Title: Untargeted metabolite survey of mouse offspring gut contents

Gut contents were collected from mouse offspring and extracted with cold methanol–water for reversed-phase LC-MS/MS in positive and negative ion modes. The pool combines offspring of untreated dams with offspring from two model groups in a study of how prenatal alcohol exposure might produce ADHD-like inattention through the gut–brain axis. Gut contents hold a mix of diet residues, host secretions such as bile, shed cells and products of the resident microbiota.

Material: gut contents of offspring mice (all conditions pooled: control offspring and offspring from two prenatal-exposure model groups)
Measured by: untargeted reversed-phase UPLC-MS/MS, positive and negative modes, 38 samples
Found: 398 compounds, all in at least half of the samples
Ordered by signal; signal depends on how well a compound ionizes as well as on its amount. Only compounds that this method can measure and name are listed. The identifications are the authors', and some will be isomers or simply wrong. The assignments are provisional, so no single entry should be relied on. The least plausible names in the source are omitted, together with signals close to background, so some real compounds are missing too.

LPC 16:0
Creatine
Choline
LPC 18:0
Phenylalanine
LPC 18:1
Betaine
LPE 16:0
Nicotinic acid
MG 18:2
LPE P-18:1
LPE 18:0
Arachidonic acid
Hypoxanthine
Glutamic acid
Oleamide
Deoxycholic acid
LPE 18:1
Taurine
LPC 18:2
Tyrosine
Proline
Docosahexaenoic acid
LPE 15:0
Soyasapogenol B
FA 18:0;O
Alanine
MG 18:1
Sulfate
Deoxycarnitine
Vaccenic acid
Carnitine
Uracil
Lysine
Tryptophan
Arginine
Methionine
Spermidine
LPE O-18:1
LPC 16:1
MG 18:3
LPE 18:2
7-Ketolithocholic acid
Xanthine
Inosine
5-Aminopentanoic acid
Ile-Val
Sphingosine
FA 18:1;O
Ala-Leu
LPC 15:0
LPC 17:0
Creatinine
MG 20:4
Oleoyl ethanolamide
Adrenic acid
Imidazolepropionic acid
LPC 20:4
Ser-Leu
LPE 16:1
Leu-Phe
3-(3-Hydroxyphenyl)propanoic acid
Ala-Gly
myo-Inositol
Malic acid
PC 16:0_18:1
Linoleic acid
Adenosine
Kynurenic acid
N-Acetyllysine
MG 16:0
Azelaic acid
Dihomo-gamma-linolenic acid
CAR 2:0
Docosapentaenoic acid
Thr-Ile
Phytosphingosine
LPE 17:0
Palmitoylethanolamide
Palmitic acid
Ursodeoxycholic acid
3-Hydroxybutyric acid
Succinic acid
Histamine
Glycerophosphocholine
Guanosine
FA 18:3
Val-Phe
Thymine
N1-Acetylspermidine
Ala-Ile
Sebacic acid
Thiamine
gamma-Glu-Leu
Cytosine
Histidine
Pantothenic acid
Trigonelline
Stearoyl ethanolamide
Glutaric acid
Urocanic acid
LPC 14:0
N2-Acetylornithine
LPE 20:4
gamma-Glu-Ala
Gly-Ile
Aspartic acid
Tauro-beta-muricholic acid
Leu-Val
Ser-Phe
Val-Ala
Leu-Ala
Thr-Phe
3-Oxocholic acid
Stachydrine
Equol
LPC O-18:0
Leu-Gln
Adenine
Val-Glu
LPC 20:3
Val-Val
Ile-Thr
gamma-Glu-Phe
12,13-DiHOME
FA 18:2;O
Glu-Leu
Glycolic acid
Tyr-Leu
Asn-Ile
N-Acetylglutamic acid
Uridine
Glycine
Lys-Leu
5'-Methylthioadenosine
Taurocholic acid
Gly-Pro
LPC O-18:1
CAR 18:0
Ile-Tyr
CAR 4:0
N-Acetylcadaverine
Leu-Gly
Val-Gln
Val-Ser
gamma-Glu-Val
gamma-Glu-Glu
Arg-Leu
Asparagine
Tyr-Pro
CAR 18:1
3-Methyl-2-oxovaleric acid
Pyridoxine
Thymidine
Genistein
Pro-Glu
Ile-Arg
Sphinganine
LPE 22:6
Gluconic acid
Gly-Leu
4-Pyridoxic acid
Tyr-Ala
N-Acetylaspartic acid
Dihydrouracil
Leu-Leu
SDMA
Imidazoleacetic acid
Asn-Pro
Leu-Glu
Suberic acid
Val-Met
Enterolactone
N6,N6,N6-Trimethyllysine
Ser-Val
2-Hydroxy-3-methylbutyric acid
Val-Asp
Glu-Thr
Ornithine
LPC 18:3
CAR 16:0
N-Acetylneuraminic acid
Trp-Pro
Indole-3-propionic acid
Phe-Phe
Val-Lys
Oxalic acid
Met-Pro
Val-Arg
Pro-Hyp
Ala-Met
Palmitoleic acid
gamma-Glu-Gly
Daidzein
Xanthosine
Asp-Ile
Pro-Thr
Ser-Tyr
Riboflavin
FA 20:2
Gly-Val
Ala-Gln
EPA
Asn-Phe
Uric acid
His-Ile
Gly-Tyr
Lys-Pro
CAR 5:0
Phenol sulfate
Enterodiol
Lithocholic acid
N-Acetylmethionine
Dihydrocaffeic acid
Citrulline
Glycitein
1-Methylhistidine
N-Acetylputrescine
Glu-Phe
Hyp-Val
4-Hydroxybenzaldehyde
Dihydrothymine
Pro-Val
Tyramine
Ser-Ser
Leu-Pro
Tyr-Phe
Hypotaurine
Trp-Val
S-Adenosylmethionine
Phosphoserine
Leu-Ile
Deoxyadenosine
Ergothioneine
CAR 18:2
Tyr-Glu
Stearic acid
Benzoic acid
7-Methylguanine
Phe-Thr
Trimethylamine N-oxide
Ferulic acid
Thr-Lys
Indole-3-acetic acid
Deoxyinosine
Thr-Met
Ser-Met
Thr-Tyr
Propionic acid
Ser-Lys
N-Acetylleucine
MG 14:0
Phe-Arg
Lys-Phe
Asp-Thr
Tyr-Lys
Gly-Met
Asn-Val
Arg-Gly
N-Acetylphenylalanine
CAR 14:1
4-Guanidinobutanoic acid
CAR 3:0
Methionine sulfoxide
12-Ketochenodeoxycholic acid
N-Acetylglutamine
Fucose
N-Acetylvaline
Muramic acid
Asn-Ala
Hyocholic acid
Serotonin
PG 16:0_18:1
Formiminoglutamic acid
Hydroxyphenyllactic acid
Asn-Tyr
His-Pro
5-Methylcytosine
Arg-Val
Deoxyguanosine
Ala-Trp
3-Hydroxyisovaleric acid
5-Methyluridine
Homoarginine
Putrescine
Asn-Thr
Tauroursodeoxycholic acid
Met-Tyr
Cadaverine
Met-Thr
3-Hydroxydodecanoic acid
Indole-3-carboxaldehyde
Arg-Thr
Heptadecanoic acid
Citric acid
Deoxyuridine
Trp-Thr
Phe-Pro
Kynurenine
Hyp-Ala
Lys-Gln
Ribose 5-phosphate
FAD
Met-Met
Lys-Val
4-Hydroxybenzoic acid
Asn-Met
Gly-Phe
Glu-Met
Ser-Thr
Pimelic acid
Phe-Trp
His-Phe
CAR 14:0
Urobilin
Glu-Asp
Phe-Asn
Phe-Gln
Glyceric acid
Gln-Tyr
Guanidoacetic acid
Isolithocholic acid
Asn-Lys
Acetylglycine
Met-Ser
Glycerophosphoethanolamine
Carnosine
N-Glycolylneuraminic acid
Diaminopimelic acid
Met-Arg
Tyr-Arg
Tyr-Tyr
FMN
Orotic acid
N-Acetylglucosamine 6-phosphate
UMP
CMP
3-Hydroxyoctanoic acid
Glutaminylglutamic acid
4-Hydroxyphenylacetic acid
N-Acetyltyrosine
Met-Asn
Phenylpyruvic acid
Fumaric acid
Arg-Gln
3-Hydroxydecanoic acid
N-Acetylmuramic acid
Met-Asp
Dihydroferulic acid
Trp-Trp
N-Acetyltryptophan
Asp-Tyr
Biotin
FA 14:0;O
Quinaldic acid
Gly-Asn
Val-Tyr
Glutamine
Asp-Trp
Glu-Glu
Sorbitol
Asp-Met
Gln-Trp
3,4-Dihydroxyphenylacetic acid
Thr-Gln
Glycerol 3-phosphate
7alpha-Hydroxy-4-cholesten-3-one
Arabinose
Cytidine 3'-monophosphate
Xanthurenic acid
LPC 22:5
Sucrose
Bilirubin
Homovanillic acid
Mevalonic acid
Asp-Phe
FA 12:0;O
Caffeic acid
Murideoxycholic acid
5-Methylthioribose
Ser-Trp
Gly-Trp
Indolelactic acid
Genistin
Asn-Gly
Indoxyl sulfate
Glycochenodeoxycholic acid
4'-Phosphopantothenic acid
5-Hydroxyindoleacetic acid
Trp-Asn
Deoxycytidine
Gln-Ile
Heptanoic acid
Tyr-Gly
Tryptamine
Phenylacetylglutamine
p-Cresol sulfate
Glycitin

Lysophosphatidylcholines and lysophosphatidylethanolamines lead the list, alongside creatine, choline, betaine and free amino acids. Soy-derived compounds from the chow appear, including soyasapogenol B, genistein, daidzein and the bacterial isoflavone metabolite equol. So do the microbial secondary bile acid deoxycholic acid and many short dipeptides. Because all groups are pooled, including offspring from exposure models, this is not a baseline for untreated animals.